Small molecules in blood plasma of chickens infected with Mycoplasma synoviae strain ZX313 (negative-ion LC-MS)

Specific-pathogen-free Leghorn chickens were infected by intramuscular leg injection with Mycoplasma synoviae strain ZX313, a field isolate that caused severe joint, foot pad and breastbone lesions and some deaths. Plasma was extracted with methanol, acetonitrile and water and analysed by reverse-phase LC-MS/MS in negative-ion mode.

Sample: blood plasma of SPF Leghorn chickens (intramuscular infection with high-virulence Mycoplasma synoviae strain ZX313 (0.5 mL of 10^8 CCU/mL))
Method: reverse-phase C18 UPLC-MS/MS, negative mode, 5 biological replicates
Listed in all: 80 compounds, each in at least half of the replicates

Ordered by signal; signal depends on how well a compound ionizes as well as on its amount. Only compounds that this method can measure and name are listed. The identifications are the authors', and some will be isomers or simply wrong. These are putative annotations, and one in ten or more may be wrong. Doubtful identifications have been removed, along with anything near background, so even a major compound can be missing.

Lactic acid
Tryptophan
Phenylalanine
Arachidonic acid
3-Hydroxybutyric acid
Docosahexaenoic acid
Leucine
Pyruvic acid
Uric acid
Tyrosine
Xanthine
Glutamic acid
LPE 18:0
3-Methyl-2-oxovaleric acid
Docosapentaenoic acid
Arginine
Linoleic acid
Histidine
Glutamine
Hypoxanthine
Aspartic acid
Succinic acid
Uridine
Thymidine
Methionine
LPE 20:4
LPE 18:1
Gluconic acid
LPE 18:2
Pantothenic acid
Phenyllactic acid
Fumaric acid
Threonine
FA 22:4
EPA
Taurine
2-Hydroxyglutaric acid
Dihomo-gamma-linolenic acid
Hippuric acid
CAR 2:0
LPE P-16:0
Proline
Serine
Deoxyinosine
3-Methylhistidine
LPE 22:6
Phosphate
4-Hydroxyphenyllactic acid
N-Acetylornithine
LPI 18:0
LPI 18:2
Ornithine
Palmitoleic acid
Adenosine
Benzoic acid
Hexadecanedioic acid
Cystine
Coriolic acid
Indolelactic acid
N-Acetylphenylalanine
Carnosine
Gly-Leu
LPE 22:5
Inosine
2-Aminoadipic acid
12,13-DiHOME
LPE 22:4
Daidzein
LPI 18:1
Indoxyl sulfate
LPI 16:0
11Z,14Z-Eicosadienoic acid
9,10-DiHOME
N-Acetyltryptophan
LPE 16:1
4-Pyridoxic acid
p-Cresol sulfate
Deoxycholic acid
Kynurenic acid
Caproic acid

Lactic acid dominates, with tryptophan, phenylalanine, arachidonic acid, 3-hydroxybutyric acid and docosahexaenoic acid next. Because some infected birds died during the experiment, only survivors were sampled, which may under-represent the most severe cases.